== FAHFA 18:1_18:0;O ==

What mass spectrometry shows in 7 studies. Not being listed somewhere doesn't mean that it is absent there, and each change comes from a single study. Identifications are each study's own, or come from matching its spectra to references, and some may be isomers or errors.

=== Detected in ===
- feces (Homo sapiens)	4 studies
- feces (Felis catus)	1 study
- breast milk (Homo sapiens)	1 study
- cecal contents (Mus musculus)	1 study

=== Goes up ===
- alimentary small cell lymphoma vs healthy — feces of pet cats — 23x (n=11)